## Positive-mode metabolites in whole blood of older adults without sarcopenia or frailty

Elderly volunteers classed as neither sarcopenic (by muscle index with grip strength and gait speed) nor frail (by the Edmonton Frail Scale) gave fasting morning venous blood. The whole blood was quenched at once in cold methanol, spiked with internal standards, filtered to remove protein and analysed by hydrophilic-interaction LC-MS in positive ion mode.

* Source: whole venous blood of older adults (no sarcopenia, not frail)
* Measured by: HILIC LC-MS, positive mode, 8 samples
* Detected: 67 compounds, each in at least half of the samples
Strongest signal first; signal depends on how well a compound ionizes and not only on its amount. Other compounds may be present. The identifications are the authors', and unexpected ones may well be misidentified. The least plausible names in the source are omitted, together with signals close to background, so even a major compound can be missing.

* Carnitine
* Glutathione disulfide
* Betaine
* ATP
* Ergothioneine
* CAR 2:0
* Proline
* Phenylalanine
* Stachydrine
* Arginine
* Tryptophan
* Citrulline
* Nicotinamide
* ADP
* Glutamic acid
* Threonine
* Tyrosine
* Phosphocholine
* Histidine
* CAR 3:0
* 3-Carboxypropyl trimethylammonium
* Glycerophosphocholine
* Trimethyllysine
* Methionine
* Serine
* NAD+
* N-Acetylglucosamine
* Methylhistidine
* AMP
* Hypaphorine
* CAR 4:0
* 3-Methylhistidine
* Caffeine
* Methyllysine
* CAR 10:0
* CAR 8:0
* S-Methylergothioneine
* Asparagine
* Aspartic acid
* CAR 5:0
* Dimethyllysine
* Kynurenine
* Pantothenic acid
* Ophthalmic acid
* Hippuric acid
* CAR 6:0
* CDP-choline
* Cytidine
* Hypoxanthine
* NADP+
* N6-Acetyllysine
* Dimethylguanosine
* 1-Methyladenosine
* CAR 12:0
* S-Adenosylhomocysteine
* Adenine
* N-Acetylarginine
* Hercynine
* N-Acetylcarnosine
* N2-Acetyllysine
* N-Acetylglutamic acid
* CAR 14:0
* 4-Guanidinobutanoic acid
* 1-Methylguanosine
* S-Adenosylmethionine
* Adenosine
* Carnosine

Carnitine and acetylcarnitine (CAR 2:0) are among the strongest signals, followed by a ladder of short- and medium-chain acylcarnitines. Red-cell metabolites such as ATP, glutathione disulfide and the dietary antioxidant ergothioneine rank high. Food-derived compounds such as stachydrine, hypaphorine and caffeine are also present.